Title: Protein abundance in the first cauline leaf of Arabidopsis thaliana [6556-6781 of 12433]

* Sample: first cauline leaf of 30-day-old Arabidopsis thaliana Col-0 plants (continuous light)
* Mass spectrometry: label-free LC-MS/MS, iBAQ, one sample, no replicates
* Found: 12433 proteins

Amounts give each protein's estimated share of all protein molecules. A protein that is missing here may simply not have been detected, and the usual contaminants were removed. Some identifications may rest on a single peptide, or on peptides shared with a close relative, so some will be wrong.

* At3g17130, Plant invertase/pectin methylesterase inhibitor superfamily protein: 4.1 ppm
* DTX40, Protein DETOXIFICATION 40: 4.1 ppm
* At2g27385, At2g27385: 4.1 ppm
* RABG2, Ras-related protein RABG2: 4.1 ppm
* FPP4, Filament-like plant protein 4: 4.1 ppm
* UBP10, Ubiquitin carboxyl-terminal hydrolase 10: 4.1 ppm
* At3g15590, Pentatricopeptide repeat-containing protein At3g15590, mitochondrial: 4.1 ppm
* AT3G11470: 4.1 ppm
* CYP71A19, Cytochrome P450 71A19: 4.1 ppm
* XI-E, Myosin-11: 4.1 ppm
* JMJ14, Lysine-specific demethylase JMJ14: 4.1 ppm
* At3g12030, Calcium load-activated calcium channel: 4.1 ppm
* TBL5, Protein trichome birefringence-like 5: 4.1 ppm
* CPK7, Calcium-dependent protein kinase 7: 4.1 ppm
* LARP1C, La-related protein 1C: 4.1 ppm
* UGT86A2, UDP-glycosyltransferase 86A2: 4.1 ppm
* NPF2.13, Protein NRT1/ PTR FAMILY 2.13: 4.1 ppm
* EREL1, PX domain-containing protein EREL1: 4.1 ppm
* At3g62240, Putative zinc-finger protein: 4.1 ppm
* CPN60B4, Chaperonin 60 subunit beta 4, chloroplastic: 4.1 ppm
* UPL1, E3 ubiquitin-protein ligase UPL1: 4.1 ppm
* PER66, Peroxidase 66: 4.1 ppm
* RH5, DEAD-box ATP-dependent RNA helicase 5: 4.1 ppm
* RER1, Protein RETICULATA-RELATED 1, chloroplastic: 4.1 ppm
* At3g47120, Zinc finger CCCH domain-containing protein 42: 4.1 ppm
* AT1G78880: 4.1 ppm
* CSTF64, Cleavage stimulating factor 64: 4.1 ppm
* RSA1, Protein SHORT ROOT IN SALT MEDIUM 1: 4.1 ppm
* LSM3A, Sm-like protein LSM3A: 4.1 ppm
* At2g03430, Putative ankyrin: 4.1 ppm
* SAC9, Probable phosphoinositide phosphatase SAC9: 4.1 ppm
* At3g50370, Uncharacterized protein: 4.1 ppm
* ALG11, GDP-Man:Man(3)GlcNAc(2)-PP-Dol alpha-1,2-mannosyltransferase: 4.1 ppm
* ATP23, Mitochondrial inner membrane protease ATP23: 4.1 ppm
* At4g27900, CCT motif family protein: 4.1 ppm
* AT4G10860: 4.1 ppm
* TRM82: 4.1 ppm
* RIPK, Serine/threonine-protein kinase RIPK: 4.1 ppm
* ARID4, AT-rich interactive domain-containing protein 4: 4.1 ppm
* At3g54000, (thale cress) hypothetical protein: 4.1 ppm
* SAC1, Phosphatidylinositol-3-phosphatase SAC1: 4.1 ppm
* HPT1, Homogentisate phytyltransferase 1, chloroplastic: 4.1 ppm
* At2g29780, Putative F-box/kelch-repeat protein At2g29780: 4.1 ppm
* GLO4, Peroxisomal (S)-2-hydroxyacid oxidase GLO4: 4.1 ppm
* WDR26, WD repeat-containing protein 26 homolog: 4.1 ppm
* CSK, Chloroplast sensor kinase, chloroplastic: 4.1 ppm
* SIA2, Sialyltransferase-like protein 2: 4.1 ppm
* At5g01460, LIMR family protein At5g01460: 4 ppm
* At4g39880, Large ribosomal subunit protein uL23m: 4 ppm
* XBAT35, Putative E3 ubiquitin-protein ligase XBAT35: 4 ppm
* MED7A, Mediator of RNA polymerase II transcription subunit 7a: 4 ppm
* UXS4, UDP-glucuronic acid decarboxylase 4: 4 ppm
* At5g09450, Pentatricopeptide repeat-containing protein At5g09450, mitochondrial: 4 ppm
* CLPX2, CLP protease regulatory subunit CLPX2, mitochondrial: 4 ppm
* At4g04614, At4g04614: 4 ppm
* At3g54290, At3g54290: 4 ppm
* MOS1, Protein MODIFIER OF SNC1 1: 4 ppm
* MBS2, Protein METHYLENE BLUE SENSITIVITY 2: 4 ppm
* TBL16, Protein trichome birefringence-like 16: 4 ppm
* At3g28460, Methyltransferase: 4 ppm
* RPS16-2, Small ribosomal subunit protein bS16m/bS16c: 4 ppm
* NAR1, Protein NAR1: 4 ppm
* PAT13, Probable protein S-acyltransferase 13: 4 ppm
* At5g61540, Probable isoaspartyl peptidase/L-asparaginase 3: 4 ppm
* At1g55360, Uncharacterized protein At1g55360: 4 ppm
* At2g26680, Expressed protein: 4 ppm
* At1g04780, (thale cress) hypothetical protein: 4 ppm
* ZW10, Centromere/kinetochore protein zw10 homolog: 4 ppm
* At1g75140, Uncharacterized membrane protein At1g75140: 4 ppm
* PLA1, Phospholipase A I: 4 ppm
* EDR1, Serine/threonine-protein kinase EDR1: 4 ppm
* TRN2, Protein TORNADO 2: 4 ppm
* At4g26310, Elongation factor P (EF-P) family protein: 4 ppm
* PHOX3, Protein PHOX3: 4 ppm
* At4g30900, Endonuclease/exonuclease/phosphatase domain-containing protein: 4 ppm
* At5g27410, Branched-chain-amino-acid aminotransferase-like protein 2: 4 ppm
* At3g60415, Phosphoglycerate mutase family protein: 4 ppm
* At5g62290, Chloride conductance regulatory protein ICln: 4 ppm
* DALL3, Phospholipase A1-Igamma2, chloroplastic: 4 ppm
* PUX7, Plant UBX domain-containing protein 7: 4 ppm
* At1g80160, GLYI7: 4 ppm
* SAC4, Phosphoinositide phosphatase SAC4: 4 ppm
* INVB, Probable alkaline/neutral invertase B: 4 ppm
* FIP2, FH protein interacting protein FIP2: 4 ppm
* ARF19, Auxin response factor 19: 4 ppm
* ATG4B, Cysteine protease ATG4b: 4 ppm
* At5g64480, At5g64480: 4 ppm
* At1g04900, Protein arginine methyltransferase NDUFAF7: 4 ppm
* At3g03940, Putative casein kinase: 4 ppm
* NADKC, Calmodulin calcium-dependent NAD kinase: 4 ppm
* At5g66810, CTLH domain-containing protein: 4 ppm
* WIT1, WPP domain-interacting tail-anchored protein 1: 4 ppm
* At1g44130, Aspartic proteinase Asp1: 4 ppm
* At4g11060, Single-stranded DNA-binding protein, mitochondrial: 4 ppm
* At1g79390, (thale cress) hypothetical protein: 4 ppm
* At3g19520, UPF0725 protein At3g19520: 4 ppm
* AT4G00800: 4 ppm
* DYW1, Pentatricopeptide repeat-containing protein DWY1, chloroplastic: 4 ppm
* At2g46000, At2g46000: 3.9 ppm
* At5g60680, Senescence regulator: 3.9 ppm
* CRK3, Cysteine-rich receptor-like protein kinase 3: 3.9 ppm
* At4g25300, SRG1-like protein: 3.9 ppm
* MES7, Methylesterase 7: 3.9 ppm
* PUB3, U-box domain-containing protein 3: 3.9 ppm
* At1g60770, Large ribosomal subunit protein mL101 (rPPR4): 3.9 ppm
* XYN5, Endo-1,4-beta-xylanase 5: 3.9 ppm
* CXE2, Probable carboxylesterase 2: 3.9 ppm
* At2g03780, At2g03780: 3.9 ppm
* GOS12, Golgi SNAP receptor complex member 1-2: 3.9 ppm
* BRCC36B: 3.9 ppm
* NYC1, Probable chlorophyll(ide) b reductase NYC1, chloroplastic: 3.9 ppm
* AT5G17900: 3.9 ppm
* MOR1, Protein MOR1: 3.9 ppm
* BRIZ2, BRAP2 RING ZnF UBP domain-containing protein 2: 3.9 ppm
* At5g53070, Large ribosomal subunit protein bL9c: 3.9 ppm
* THO5B, THO complex subunit 5B: 3.9 ppm
* VPS15, Serine/threonine-protein kinase VPS15: 3.9 ppm
* PPC6-1, Probable protein phosphatase 2C 33: 3.9 ppm
* At5g15780, Proline-rich protein: 3.9 ppm
* AT1G14130: 3.9 ppm
* PIP5K7, Phosphatidylinositol 4-phosphate 5-kinase 7: 3.9 ppm
* At5g49390, Similarity to unknown protein: 3.9 ppm
* NUP160, Nuclear pore complex protein NUP160: 3.9 ppm
* At5g09995, Transmembrane protein: 3.9 ppm
* AT5G47420: 3.9 ppm
* MKP1, Protein-tyrosine-phosphatase MKP1: 3.9 ppm
* RPOT2, DNA-directed RNA polymerase 2, chloroplastic/mitochondrial: 3.9 ppm
* ARP5, Actin-related protein 5: 3.9 ppm
* ATILP1: 3.9 ppm
* At5g26880, AGL26: 3.9 ppm
* GT14, Probable xyloglucan galactosyltransferase GT14: 3.9 ppm
* BCAT2, Branched-chain-amino-acid aminotransferase 2, chloroplastic: 3.9 ppm
* At1g05070, At1g05070/T7A14_6: 3.9 ppm
* DDB1B, DNA damage-binding protein 1b: 3.9 ppm
* At5g11970, ABC family ABC transporter, putative (DUF3511): 3.9 ppm
* At3g42950, Polygalacturonase: 3.9 ppm
* APT2, Adenine phosphoribosyltransferase 2: 3.9 ppm
* SAP2, Zinc finger A20 and AN1 domain-containing stress-associated protein 2: 3.9 ppm
* ASG2, Protein ALTERED SEED GERMINATION 2: 3.9 ppm
* AT5G50310: 3.9 ppm
* ANN3, Annexin D3: 3.9 ppm
* At5g64500, Probable sphingolipid transporter spinster homolog 2: 3.9 ppm
* ARS1, Protein ABA AND ROS SENSITIVE 1: 3.9 ppm
* At3g62140, FAM192A/Fyv6 N-terminal domain-containing protein: 3.9 ppm
* KIN14M, Kinesin-like protein KIN-14M: 3.9 ppm
* LACS2, Long chain acyl-CoA synthetase 2: 3.9 ppm
* UGT85A5, UDP-glycosyltransferase 85A5: 3.9 ppm
* PIP2-5, Probable aquaporin PIP2-5: 3.9 ppm
* At3g54970, D-aminoacid aminotransferase-like PLP-dependent enzymes superfamily protein: 3.9 ppm
* TGA6, Transcription factor TGA6: 3.9 ppm
* VSR6, Vacuolar-sorting receptor 6: 3.9 ppm
* DIR15, Dirigent protein 15: 3.9 ppm
* At3g20230, Ribosomal L18p/L5e family protein: 3.9 ppm
* RCF3, RNA-binding KH domain-containing protein RCF3: 3.9 ppm
* ATXR3, Histone-lysine N-methyltransferase ATXR3: 3.9 ppm
* PCO1, Plant cysteine oxidase 1: 3.9 ppm
* At3g49320, Metal-dependent protein hydrolase: 3.9 ppm
* PII-2, Piriformospora indica-insensitive protein 2: 3.9 ppm
* At1g28510, (thale cress) hypothetical protein: 3.9 ppm
* At1g21400, 2-oxoisovalerate dehydrogenase subunit alpha 1, mitochondrial: 3.9 ppm
* XI-1, Myosin-5: 3.9 ppm
* PDP1, PWWP domain-containing protein 1: 3.9 ppm
* At4g16045, TRAF-like superfamily protein: 3.9 ppm
* KELP, RNA polymerase II transcriptional coactivator KELP: 3.9 ppm
* At1g47820, (thale cress) hypothetical protein: 3.8 ppm
* RAD50, DNA repair protein RAD50: 3.8 ppm
* At1g12830, F13K23.8 protein: 3.8 ppm
* PHR1, Protein PHOSPHATE STARVATION RESPONSE 1: 3.8 ppm
* At3g12370, Large ribosomal subunit protein uL10c: 3.8 ppm
* MTB, N6-adenosine-methyltransferase non-catalytic subunit MTB: 3.8 ppm
* ATG18F, Autophagy-related protein 18f: 3.8 ppm
* MRF2, MA3 DOMAIN-CONTAINING TRANSLATION REGULATORY FACTOR 2: 3.8 ppm
* At3g17340, ARM repeat superfamily protein: 3.8 ppm
* PII1, Protein involved in starch initiation 1: 3.8 ppm
* AT5G43400: 3.8 ppm
* At4g16770, AT4G16770 protein: 3.8 ppm
* At1g08530, Chitinase-like protein: 3.8 ppm
* At2g33435, (thale cress) hypothetical protein: 3.8 ppm
* DER1, Derlin-1: 3.8 ppm
* At2g46560, Uncharacterized protein At2g46560: 3.8 ppm
* At3g25940, DNA-directed RNA polymerase subunit: 3.8 ppm
* CKA1, Casein kinase II subunit alpha-1: 3.8 ppm
* At2g46420, At2g46420/F11C10.11: 3.8 ppm
* PCMP-H33, Pentatricopeptide repeat-containing protein At2g29760, chloroplastic: 3.8 ppm
* QSOX1, Sulfhydryl oxidase 1: 3.8 ppm
* At1g01630, Putative polyphosphoinositide binding protein: 3.8 ppm
* GLX2-1, Hydroxyacylglutathione hydrolase 1, mitochondrial: 3.8 ppm
* MICU, Calcium uptake protein, mitochondrial: 3.8 ppm
* TCP7, Transcription factor TCP7: 3.8 ppm
* GCP3, Gamma-tubulin complex component 3: 3.8 ppm
* AT5G35690: 3.8 ppm
* LUL4, Probable E3 ubiquitin-protein ligase LUL4: 3.8 ppm
* HMGB5, High mobility group B protein 5: 3.8 ppm
* UGT72E1, UDP-glycosyltransferase 72E1: 3.8 ppm
* ABCI12, Protein ABCI12, chloroplastic: 3.8 ppm
* BAG1, BAG family molecular chaperone regulator 8, chloroplastic: 3.8 ppm
* At4g08290, WAT1-related protein At4g08290: 3.8 ppm
* NUP133, Nuclear pore complex protein NUP133: 3.8 ppm
* At5g07060, Zinc finger CCCH domain-containing protein 53: 3.8 ppm
* BIO2, Biotin synthase, mitochondrial: 3.8 ppm
* At4g18460, D-aminoacyl-tRNA deacylase: 3.8 ppm
* CHX1, Cation/H(+) antiporter 1: 3.8 ppm
* SP1, E3 ubiquitin-protein ligase SP1: 3.8 ppm
* At1g09500, AT1G09500 protein: 3.8 ppm
* CYCT1-5, Cyclin-T1-5: 3.8 ppm
* At5g63100, S-adenosyl-L-methionine-dependent methyltransferases superfamily protein: 3.8 ppm
* ATXR2, Histone-lysine N-methyltransferase ATXR2: 3.8 ppm
* RPS2D, Small ribosomal subunit protein uS5w: 3.8 ppm
* AHP5, Histidine-containing phosphotransfer protein 5: 3.8 ppm
* At4g12070, Uncharacterized protein At4g12070/F16J13_140: 3.8 ppm
* At3g03060, AAA+ ATPase domain-containing protein: 3.8 ppm
* GET1, Protein GET1: 3.8 ppm
* At5g61530, Uncharacterized Rho GTPase-activating protein At5g61530: 3.8 ppm
* AT1G70200: 3.7 ppm
* ATG4A, Cysteine protease ATG4a: 3.7 ppm
* At2g35920, DExH-box ATP-dependent RNA helicase DExH1: 3.7 ppm
* At1g24350, AT1G24350 protein: 3.7 ppm
* At3g62710, Uncharacterized protein: 3.7 ppm
* At1g06200, Peptidase S24/S26A/S26B/S26C family protein: 3.7 ppm
* F6'H1, Feruloyl CoA ortho-hydroxylase 1: 3.7 ppm
* SUGTL3, Sugar transporter ERD6-like 2: 3.7 ppm
* At1g77930, J domain-containing protein: 3.7 ppm
* CAN2, Staphylococcal-like nuclease CAN2: 3.7 ppm
* PIPC, SMR domain-containing protein At5g58720: 3.7 ppm
* BASS4, Probable sodium/metabolite cotransporter BASS4, chloroplastic: 3.7 ppm
* At1g54610, Probable serine/threonine-protein kinase At1g54610: 3.7 ppm